Metabolites detected in cultured Hannaella zeae yeast by HILIC LC-MS/MS in negative ion mode

Hannaella zeae is a basidiomycetous yeast isolated from the Tibetan Plateau. It was grown for 36 h in NYDB broth, a nutrient broth with yeast extract and dextrose, either with or without zearalenone. Zearalenone is an oestrogen-like mycotoxin made by Fusarium moulds, and the study asked how the yeast converts it into less toxic glucosides. This list combines the names annotated across both conditions and is putative, since most identifications were not checked against standards.

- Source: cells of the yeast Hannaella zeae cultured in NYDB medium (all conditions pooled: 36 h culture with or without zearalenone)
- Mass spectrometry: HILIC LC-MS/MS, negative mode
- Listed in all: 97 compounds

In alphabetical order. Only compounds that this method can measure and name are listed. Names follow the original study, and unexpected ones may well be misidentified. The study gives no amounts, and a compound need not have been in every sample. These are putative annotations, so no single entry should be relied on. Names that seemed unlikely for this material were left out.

- 2-Hydroxyglutaric acid
- 2-Hydroxyisocaproic acid
- 2-Isopropylmalic acid
- 2-Methylcitric acid
- 3'-AMP
- 3-Hydroxy-3-methylglutaric acid
- 3-Methyl-2-oxovaleric acid
- 3-Phosphoglyceric acid
- 3-Ureidopropionic acid
- Aconitic acid
- Adenine
- Ala-Ala
- Ala-Ile
- Ala-Leu
- Ala-Thr
- Ala-Val
- Asn-Ile
- Asp-Glu
- Asp-Leu
- Asp-Phe
- Asp-Pro
- Aspartic acid
- Citric acid
- Cytidine 3'-monophosphate
- Deoxyguanosine
- Deoxyuridine
- Dihydroxyacetone phosphate
- Fructose 6-phosphate
- gamma-Glu-Ile
- gamma-Glu-Leu
- gamma-Glu-Met
- gamma-Glu-Phe
- gamma-Glu-Tyr
- Glu-Glu
- Glu-Phe
- Glu-Tyr
- Gluconolactone
- Glucose
- Glutamine
- Gly-Asp
- Gly-Leu
- Gly-Lys
- Gly-Thr
- Gly-Trp
- Gly-Val
- Glyceric acid
- Glycerophosphoethanolamine
- Glycerophosphoinositol
- Glycerophosphoric acid
- GMP
- Guanine
- Guanosine
- Hypoxanthine
- Ile-Ile
- Ile-Ser
- Inosine
- Ketoleucine
- Leu-Gln
- Leu-Ile
- Leu-Leu
- Leu-Ser
- Leu-Val
- LPC 18:1
- LPC 18:2
- LPE 16:0
- LPE 16:1
- LPE 18:0
- LPE 18:2
- Malic acid
- Mevalonic acid
- N-Acetylglutamic acid
- N2-Acetylornithine
- N6-Acetyllysine
- Orotic acid
- Pantetheine
- Phenylpyruvic acid
- Phosphoenolpyruvic acid
- Phosphoethanolamine
- Phosphoserine
- Pro-Leu
- Pyrophosphate
- Ribose 1-phosphate
- Sedoheptulose 7-phosphate
- Serine
- Succinic acid
- Thymidine
- Trp-Glu
- Tryptophan
- UDP
- UMP
- Uridine
- Val-Asn
- Val-Leu
- Val-Tyr
- Xanthine
- Xanthosine
- Zearalenol

Intermediates of glycolysis, the pentose phosphate pathway and the citric acid cycle appear alongside nucleosides, nucleotides and many short peptides. Zearalenol is a reduced form of zearalenone, so it most likely comes from cultures given the toxin. The dipeptides may partly derive from the peptone-rich medium rather than from the yeast's own proteins.